## DG 38:1

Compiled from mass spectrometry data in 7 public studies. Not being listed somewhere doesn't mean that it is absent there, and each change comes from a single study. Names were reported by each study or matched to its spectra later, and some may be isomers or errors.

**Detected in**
- heart left ventricle (Homo sapiens); 1 study
- breast milk (Homo sapiens); 1 study
- blood plasma (Homo sapiens); 1 study
- gastrocnemius muscle (Mus musculus); 1 study
- heart (Mus musculus); 1 study
- brown adipose tissue (Mus musculus); 1 study

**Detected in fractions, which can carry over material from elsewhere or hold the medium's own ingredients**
- hepatocytes, lipid droplets (Mus musculus); 1 study

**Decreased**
- Taz knockout vs wild type, both on control chow — heart of mice — 1.9× (n=6)